# 2-Aminoheptanoic acid

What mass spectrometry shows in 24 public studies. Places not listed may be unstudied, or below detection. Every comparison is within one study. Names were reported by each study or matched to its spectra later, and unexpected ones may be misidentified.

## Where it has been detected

- blood plasma (Homo sapiens) [11 studies]
- blood serum (Homo sapiens) [5 studies]
- blood serum (Mus musculus) [5 studies]
- feces (Felis catus) [1 study]
- feces (Homo sapiens) [1 study]
- fetal serum (Mus musculus) [1 study]
- blood serum (Rattus norvegicus) [1 study]
- blood serum (Sus scrofa) [1 study]

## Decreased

- acute GVHD onset vs no GVHD (day 90), allogeneic stem cell transplant recipients [human EDTA blood plasma from adults in HLA-identical sibling stem cell transplant pairs]: 1.6× (n=26)
- calorie restriction (fasted overnight) vs ad libitum feeding (not fasted) [blood serum of 87-week-old female C57BL/6J mice]: 3.1× (n=8)
- calorie restriction in two meals (fasted overnight) vs ad libitum feeding (not fasted) [blood serum of 87-week-old female C57BL/6J mice]: 2.8× (n=8)
- 4 h time-restricted feeding (fasted overnight) vs ad libitum feeding (not fasted) [blood serum of 87-week-old female C57BL/6J mice]: 2.2× (n=7)
- 8 h time-restricted feeding (fasted overnight) vs ad libitum feeding (not fasted) [blood serum of 87-week-old female C57BL/6J mice]: 2.2× (n=7)